5-Aminovaleric acid betaine

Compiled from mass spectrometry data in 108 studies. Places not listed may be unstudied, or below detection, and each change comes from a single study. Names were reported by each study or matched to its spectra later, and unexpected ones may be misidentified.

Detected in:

- blood serum (Mus musculus)	15 studies
- blood plasma (Homo sapiens)	12 studies
- feces (Mus musculus)	10 studies
- feces (Homo sapiens)	9 studies
- blood serum (Homo sapiens)	7 studies
- liver (Mus musculus)	5 studies
- urine (Homo sapiens)	4 studies
- cecal contents (Mus musculus)	3 studies
- brain (Mus musculus)	3 studies
- blood serum (Rattus norvegicus)	3 studies
- rumen fluid (Bos taurus)	2 studies
- breast milk (Homo sapiens)	2 studies
- colon contents (Mus musculus)	2 studies
- gastrocnemius muscle (Mus musculus)	2 studies
- blood plasma (Mus musculus)	2 studies
- intestinal contents (Mus musculus)	2 studies
- quadriceps muscle (Mus musculus)	2 studies
- blood serum (Bos taurus)	1 study
- milk (Bos taurus)	1 study
- rumen fluid (Capra hircus)	1 study
- blood serum (Capra hircus)	1 study
- head (Drosophila melanogaster)	1 study
- feces (Felis catus)	1 study
- colostrum (Homo sapiens)	1 study
- blood (Homo sapiens)	1 study
- Ramos cells (Homo sapiens)	1 study
- B cells (Homo sapiens)	1 study
- B cells (Homo sapiens with Human gammaherpesvirus 4)	1 study
- PC-3M cells (Homo sapiens)	1 study
- skin (Homo sapiens)	1 study
- patient-derived xenograft tumor (Homo sapiens with Mus musculus)	1 study
- breast tumor (Homo sapiens)	1 study
- meconium (Homo sapiens)	1 study
- leukocytes (Homo sapiens)	1 study
- HepaRG cells (Homo sapiens)	1 study
- MCF-7 cells (Homo sapiens)	1 study
- MDA-MB-231 cells (Homo sapiens)	1 study
- glioblastoma xenograft (Homo sapiens with Mus musculus)	1 study
- pancreas (Homo sapiens)	1 study
- colorectal tumor (Mus musculus)	1 study
- heart (Mus musculus)	1 study
- lung (Mus musculus)	1 study
- colonic contents (Mus musculus)	1 study
- intestinal contents (Mus musculus with Escherichia coli)	1 study
- stomach (Mus musculus)	1 study
- lens (Mus musculus)	1 study
- lens fiber cells (Mus musculus)	1 study
- epididymal white adipose tissue (Mus musculus)	1 study
- skeletal muscle (Mus musculus)	1 study
- visceral white adipose tissue (Mus musculus)	1 study
- embryonic stem cells (Mus musculus)	1 study
- prostate (Mus musculus)	1 study
- placenta (Mus musculus)	1 study
- fetal serum (Mus musculus)	1 study
- embryonic fibroblasts (Mus musculus)	1 study
- striatum (Mus musculus)	1 study
- rumen fluid (Ovis aries)	1 study
- blood serum (Ovis aries)	1 study
- blood plasma (Rattus norvegicus)	1 study
- cecal content (Rattus norvegicus)	1 study
- hepatocytes (Rattus norvegicus)	1 study
- blood serum (Sus scrofa)	1 study
- cecal content (Sus scrofa)	1 study
- colon contents (Sus scrofa)	1 study
- feces (Sus scrofa)	1 study
- heart (Sus scrofa)	1 study
- supragingival dental plaque (microbial community with Homo sapiens)	1 study

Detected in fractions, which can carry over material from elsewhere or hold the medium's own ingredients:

- MSIE cells, culture medium (Mus musculus)	1 study
- hepatocytes, culture medium (Rattus norvegicus)	1 study

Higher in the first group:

- lenses of wild-type C57BL/6J mice | postnatal day 9 vs postnatal day 6 | 1.6x (n=4)

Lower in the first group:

- blood serum of male mice on a 60% high-fat diet | Wumei Wan 17 g/kg (10 weeks) vs water, ApcMin/+ on a high-fat diet | 1.8x (n=6)
- blood serum of LPS-treated mice | high-fat diet vs normal diet, both with LPS | 1.7x (n=6)
- blood serum of adult female C57BL/6J mice | cecal transfer from exercise-trained vs sedentary donors, both with hindlimb immobilization | 1.7x (n=9)
- immortalized mouse embryonic fibroblasts (Pkm2 floxed, Cre-ER) | Pkm2 knockout (4-hydroxytamoxifen-induced Cre-ER) vs wild type | 1.9x (n=4)
- feces of female C57BL/6J mice | antibiotic treatment vs untreated | 9.2x (n=8)
- liver of male C57BL/6J mice | Malus hupehensis leaf extract (1.68 g/kg, 10 days) vs saline, both with carbon tetrachloride-induced liver injury | 2.3x (n=7)
- dorsolateral prostate lobes of 24-week-old FVB mice | Hi-MYC vs wild type, both on control diet | 1.9x (n=6)
- dorsolateral prostate lobes of 24-week-old FVB mice | Hi-MYC vs wild type, both on high-fat diet | 1.5x (n=6)
- human Ramos Burkitt lymphoma cells | BCR knockout vs wild type, untreated | 3x (n=4)
- human Ramos Burkitt lymphoma cells | BCR knockout vs wild type, both with oligomycin (1 µM overnight) | 3.4x (n=4)